# Nicotianoside VIIa

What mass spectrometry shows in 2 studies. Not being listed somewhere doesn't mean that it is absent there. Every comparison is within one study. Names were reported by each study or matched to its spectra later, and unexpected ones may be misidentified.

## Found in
shoot (Nicotiana attenuata): 1 study
leaf (Nicotiana attenuata): 1 study

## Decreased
leaves of 42-day-old elongated Nicotiana attenuata plants; UGT91T1 silencing vs wild type: 11x (n=5)